Ile-Phe

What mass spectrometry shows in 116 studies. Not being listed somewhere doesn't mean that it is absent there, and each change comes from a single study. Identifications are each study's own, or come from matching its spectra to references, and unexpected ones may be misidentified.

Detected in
• feces (Mus musculus)  14 studies
• feces (Homo sapiens)  9 studies
• colon contents (Mus musculus)  5 studies
• cecal contents (Mus musculus)  4 studies
• liver (Mus musculus)  3 studies
• colon (Mus musculus)  3 studies
• rumen fluid (Bos taurus)  2 studies
• cecal contents (Gallus gallus)  2 studies
• saliva (Homo sapiens)  2 studies
• intestinal contents (Larimichthys crocea)  2 studies
• intestinal contents (Mus musculus)  2 studies
• mycelium (Verticillium dahliae)  2 studies
• intestinal contents (Acrossocheilus fasciatus)  1 study
• cultured cells (Alexandrium pacificum)  1 study
• hindgut (Apis mellifera)  1 study
• abdomen (Apis mellifera)  1 study
• leaf (Arabidopsis thaliana)  1 study
• leaf (Arabidopsis thaliana with Botrytis cinerea)  1 study
• whole plant (Arabidopsis thaliana)  1 study
• leaf (Arachis hypogaea)  1 study
• polyp (Aurelia coerulea)  1 study
• polyp (Aurelia coerulea with Bacillus paramycoides)  1 study
• fruiting body (Auricularia heimuer)  1 study
• leaf (Avena sativa)  1 study
• jejunum (Bos grunniens)  1 study
• jejunum (Bos grunniens with Escherichia coli)  1 study
• jejunum (Bos grunniens with Escherichia coli with Pediococcus pentosaceus)  1 study
• jejunal contents (Bos taurus)  1 study
• tea infusion (Camellia sinensis)  1 study
• leaf (Camellia sinensis)  1 study
• skeletal muscle (Capra hircus)  1 study
• rumen fluid (Capra hircus)  1 study
• seed (Chenopodium formosanum)  1 study
• seed (Chenopodium quinoa)  1 study
• cultured cells (Chromochloris zofingiensis)  1 study
• pistil (Clematis)  1 study
• CHO cells (Cricetulus griseus)  1 study
• intestine (Ctenopharyngodon idella)  1 study
• root (Cucurbita pepo)  1 study
• liver (Eleutheronema tetradactylum)  1 study
• tuber (Gastrodia elata with Heyndrickxia coagulans)  1 study
• leaf (Ginkgo biloba)  1 study
• leaf (Glycine max)  1 study
• root (Glycine max)  1 study
• seed (Glycine max)  1 study
• stem (Glycine max)  1 study
• HCT116 cells (Homo sapiens)  1 study
• diabetic foot ulcer (Homo sapiens with Staphylococcus aureus)  1 study
• blood plasma (Homo sapiens)  1 study
• left atrial appendage (Homo sapiens)  1 study
• oropharynx (Homo sapiens)  1 study
• colorectum (Homo sapiens)  1 study
• intestinal contents (Micropterus salmoides)  1 study
• cecal contents (Mus musculus with Clostridioides difficile)  1 study
• feces (Mus musculus with Romboutsia ilealis)  1 study
• tumor-associated macrophages (Mus musculus)  1 study
• feces (Mus musculus with Limosilactobacillus fermentum)  1 study
• intestinal contents (Mus musculus with Escherichia coli)  1 study
• stomach (Mus musculus)  1 study
• root (Nicotiana tabacum)  1 study
• cultured cells (Nostoc sp.)  1 study
• rumen fluid (Ovis aries)  1 study
• colonic contents (Ovis aries)  1 study
• rumen contents (Ovis aries)  1 study
• rhizome (Paris polyphylla)  1 study
• mycelium (Penicillium italicum)  1 study
• esophagus (Rattus norvegicus)  1 study
• feces (Rattus norvegicus)  1 study
• blood serum (Rattus norvegicus)  1 study
• shoot (Secale cereale)  1 study
• intestine (Seriola dumerili)  1 study
• midgut (Sesamia inferens)  1 study
• intestinal contents (Siniperca chuatsi)  1 study
• fruit (Solanum lycopersicum)  1 study
• cultured cells (Staphylococcus aureus)  1 study
• cultured cells (Streptomyces virginiae)  1 study
• feces (Sus scrofa)  1 study
• colon contents (Sus scrofa)  1 study

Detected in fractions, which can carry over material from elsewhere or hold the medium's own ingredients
• cultured cells, culture medium (Akkermansia muciniphila)  1 study
• root exudate, root exudates (Arabidopsis thaliana)  1 study
• cell suspension culture, soluble fraction (Arabidopsis thaliana)  1 study
• cultured cells, culture medium (Bacillus sp. HC-1)  1 study
• flower, culture medium (Dendrobium officinale)  1 study
• cultured cells, culture medium (Enterococcus faecium)  1 study
• root, root exudates (Glycine max)  1 study
• cultured cells, culture medium (Gordonia sp. HAEJ-1)  1 study
• leaf surface, surface exudates (Lactuca sativa with Escherichia coli)  1 study
• cultured cells, culture medium (Leucobacter sp. HA-1 with Bacillus sp. HC-1)  1 study
• cultured cells, culture medium (Leucobacter sp. HA-1 with Gordonia sp. HAEJ-1)  1 study
• cultured cells, culture medium (Pseudarthrobacter oxydans)  1 study
• cultured cells, culture medium (Saccharomyces cerevisiae)  1 study
• synthetic bacterial community culture, culture medium (microbial community)  1 study

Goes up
• cecal contents of male C57BL/6J mice | high-fat diet vs normal chow, both under normal light/dark cycle | 3.3-fold (n=6)
• mycelium of Streptomyces strain KH13 (Streptomyces virginiae) scraped from CPDA plates | confrontation culture with fungal pathogen vs KH13 grown alone | 7.8-fold (n=3)
• polyps of the moon jellyfish Aurelia coerulea | co-culture with Bacillus SG15 vs seawater, 32 days | 2.7-fold (n=6)
• roots of Glycine max plants at 85 days | high-protein low-oil substitution line vs Suinong14 | 2.3-fold (n=6)
• xylem sap of greenhouse-grown Populus × canescens clone INRA 717-1B4 plants | 8.0 mM vs 2.0 mM ammonium | 4.1-fold (n=6)

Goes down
• cecal contents of mice | intestinal Muc2 knockout vs wild type, both with cerulein-induced acute pancreatitis | 1.7-fold (n=5)
• LB broth culture supernatant for Sphingomonas paucimobilis | Sphingomonas paucimobilis-conditioned vs uninoculated LB medium | 48-fold (n=3)
• feces of mice | Hypsizygus marmoreus vs none, both on a high-fat diet | 2.5-fold (n=5)
• roots of Nicotiana tabacum plants grown in rhizoboxes | chemical plus bio-organic fertilizer vs chemical fertilizer alone | 1.6-fold (n=3)
• roots of Nicotiana tabacum plants grown in rhizoboxes | chemical plus organic fertilizer vs chemical fertilizer alone | 1.8-fold (n=3)
• xylem sap of greenhouse-grown Populus × canescens clone INRA 717-1B4 plants | nitrate vs ammonium, both at 8.0 mM | 3.8-fold (n=6)